PC 32:2

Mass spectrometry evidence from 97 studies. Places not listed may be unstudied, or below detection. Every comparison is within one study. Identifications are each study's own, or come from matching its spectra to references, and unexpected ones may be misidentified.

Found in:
blood serum (Homo sapiens) — 10 studies
blood plasma (Homo sapiens) — 9 studies
blood serum (Mus musculus) — 6 studies
liver (Mus musculus) — 6 studies
heart (Mus musculus) — 4 studies
root (Arabidopsis thaliana) — 2 studies
shoot (Arabidopsis thaliana) — 2 studies
blood plasma (Macaca mulatta with Plasmodium knowlesi) — 2 studies
feces (Mus musculus) — 2 studies
blood plasma (Mus musculus) — 2 studies
cultured cells (Saccharomyces cerevisiae) — 2 studies
jejunal mucosa (Anas platyrhynchos) — 1 study
whole body (Anopheles coluzzii with Plasmodium falciparum) — 1 study
embryo (Anopheles gambiae) — 1 study
liver (Aquarana catesbeiana) — 1 study
seed (Arabidopsis thaliana) — 1 study
wing (Bombyx mori) — 1 study
BmN cells (Bombyx mori) — 1 study
milk (Bos grunniens) — 1 study
milk (Bos taurus) — 1 study
milk (Bubalus bubalis) — 1 study
young adult (Caenorhabditis elegans) — 1 study
whole organism (Caenorhabditis elegans) — 1 study
milk (Camelus bactrianus) — 1 study
liver (Canis lupus familiaris) — 1 study
lung (Canis lupus familiaris) — 1 study
lung (Canis lupus familiaris with Toxocara canis) — 1 study
milk (Capra hircus) — 1 study
cultured cells (Chaetoceros tenuissimus) — 1 study
milk (Equus asinus) — 1 study
milk (Equus caballus) — 1 study
blood plasma (Gadus morhua) — 1 study
blood serum (Gallus gallus) — 1 study
peripheral blood mononuclear cells (Homo sapiens) — 1 study
foreskin fibroblasts (Homo sapiens) — 1 study
Huh7 cells (Homo sapiens) — 1 study
iPSC-derived neural cells (Homo sapiens) — 1 study
skeletal muscle (Homo sapiens) — 1 study
heart left ventricle (Homo sapiens) — 1 study
breast cancer cell lines (Homo sapiens) — 1 study
colorectal tumor (Homo sapiens) — 1 study
neuroblastoma PDX-derived organoid cells (Homo sapiens) — 1 study
A549 cells (Homo sapiens) — 1 study
HCT116 cells (Homo sapiens) — 1 study
urine (Homo sapiens) — 1 study
colorectal cancer organoids (Homo sapiens) — 1 study
HEK293 cells (Homo sapiens) — 1 study
THP-1 macrophages (Homo sapiens) — 1 study
milk (Homo sapiens) — 1 study
esophageal squamous cell carcinoma cells (Homo sapiens) — 1 study
OVCAR-8 cells (Homo sapiens) — 1 study
monocyte-derived macrophages (Homo sapiens with Mycobacterium tuberculosis) — 1 study
promastigotes (Leishmania donovani) — 1 study
blood plasma (Macaca fascicularis with Plasmodium knowlesi) — 1 study
bone marrow plasma (Macaca fascicularis with Plasmodium knowlesi) — 1 study
blood plasma (Macaca mulatta with Plasmodium coatneyi) — 1 study
bone marrow plasma (Macaca mulatta with Plasmodium knowlesi) — 1 study
gastrocnemius muscle (Mus musculus) — 1 study
kidney (Mus musculus) — 1 study
inner ear (Mus musculus) — 1 study
CD8-positive T cells (Mus musculus) — 1 study
brown adipose tissue (Mus musculus) — 1 study
cerebral cortex (Mus musculus) — 1 study
alveolar macrophages (Mus musculus) — 1 study
ovary (Mytilus edulis) — 1 study
testis (Mytilus edulis) — 1 study
milk (Ovis aries) — 1 study
liver (Rattus norvegicus) — 1 study
cultured cells (Schizosaccharomyces pombe) — 1 study
liver (Silurus meridionalis) — 1 study
leaf (Solanum lycopersicum) — 1 study
fruit pericarp (Solanum lycopersicum) — 1 study
blood serum (Sus scrofa) — 1 study
milk (Sus scrofa) — 1 study

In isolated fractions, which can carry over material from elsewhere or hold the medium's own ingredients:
liver, microsomes (Gadus morhua) — 1 study
bone marrow, blood plasma (Macaca mulatta with Plasmodium knowlesi) — 1 study
hepatocytes, lipid droplets (Mus musculus) — 1 study
SK-N-SH cells, virions (Tick-borne encephalitis virus with Homo sapiens) — 1 study

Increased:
splenic CD8+ T cells from 8-week-old C57BL/6J mice, cultured in vitro; 12 h activation vs naive (0 h): 2.1× (n=3)
splenic CD8+ T cells from 8-week-old C57BL/6J mice, cultured in vitro; 24 h activation vs naive (0 h): 1.8× (n=3)
splenic CD8+ T cells from 8-week-old C57BL/6J mice, cultured in vitro; 48 h activation vs naive (0 h): 8.6× (n=3)
splenic CD8+ T cells from 8-week-old C57BL/6J mice, cultured in vitro; 96 h after activation vs naive (0 h): 4.6× (n=3)
human SU-DHL-6 diffuse large B cell lymphoma cells; beta-mercaptoethanol plus IKE vs IKE alone (24 h): 1.6× (n=3)
human SU-DHL-6 diffuse large B cell lymphoma cells; ferrostatin-1 plus IKE vs IKE alone (24 h): 1.6× (n=3)

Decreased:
human A549 lung carcinoma cells; Newcastle disease virus infection (MOI 3, 24 h) vs mock: 2× (n=5)
human serum; chronic kidney disease vs healthy: 1.6× (n=9)
human blood serum; chronic hepatitis B immune tolerant phase vs healthy: 1.6× (n=18)
human blood serum; chronic hepatitis B HBeAg-negative phase vs healthy: 1.6× (n=18)
serum of hospitalized COVID-19 patients; moderate vs mild COVID-19: 2.3× (n=16)
SV40 large T-immortalized mouse embryonic fibroblasts; TOFA (8 h) vs DMSO: 2.6× (n=3)
SV40 large T-immortalized mouse embryonic fibroblasts; TOFA plus erastin vs erastin alone (8 h): 2.2× (n=3)
liver of male mice fed a high-fat, high-fructose, cholesterol-rich diet; hepatocyte PGC-1α4 overexpression vs Alb-Cre control, males on MASLD diet: 1.6× (n=11)
right hepatic lobe of mice; low-dose etomidate vs control: 1.9× (n=5)
human SU-DHL-6 diffuse large B cell lymphoma cells; 500 nM IKE vs DMSO (24 h): 1.5× (n=3)
human SU-DHL-6 diffuse large B cell lymphoma cells; 1 µM IKE vs DMSO (24 h): 2× (n=3)

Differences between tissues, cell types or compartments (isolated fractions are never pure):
Mytilus edulis; ovary vs testis: 3.9× higher (n=43)